Plasma lipids in adults hospitalized with community-acquired pneumonia compared with non-pneumonia patients

Plasma collected at hospital admission from adults with acute community-acquired pneumonia was compared with plasma from admitted adults who did not have pneumonia. The comparison group was mixed, including patients without infection, patients with infections outside the lung, and patients with respiratory tract infections other than pneumonia. Untargeted liquid chromatography–mass spectrometry was used to profile plasma lipids.

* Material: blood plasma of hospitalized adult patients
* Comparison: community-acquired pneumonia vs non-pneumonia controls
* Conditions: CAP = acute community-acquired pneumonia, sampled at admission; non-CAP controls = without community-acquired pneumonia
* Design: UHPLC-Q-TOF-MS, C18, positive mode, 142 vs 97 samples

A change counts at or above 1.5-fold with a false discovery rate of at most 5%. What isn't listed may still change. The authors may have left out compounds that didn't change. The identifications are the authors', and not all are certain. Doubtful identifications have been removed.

Of 5 compounds tested, 5 were higher and none lower in “CAP” than in “non-CAP controls”.

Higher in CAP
metabolite,fold_change,replicates_agreeing
SM 18:0;O2/16:0,3-fold,142/142
LPC 18:1,2.8-fold,139/142
Hex3Cer 18:1;O2/16:0,2.5-fold,135/142
CAR 16:0,2.3-fold,135/142
SM 18:1;O2/16:0,1.6-fold,136/142

All five lipids are higher in pneumonia. They span sphingolipids (a dihydro-sphingomyelin, sphingomyelin 16:0 and the glycosphingolipid trihexosylceramide), a lysophosphatidylcholine and palmitoylcarnitine, a long-chain acylcarnitine that carries fatty acids into mitochondria. These are a handful of features chosen because they discriminate the groups, not a survey of all plasma lipids, and the comparison group is a heterogeneous mix of other hospital patients.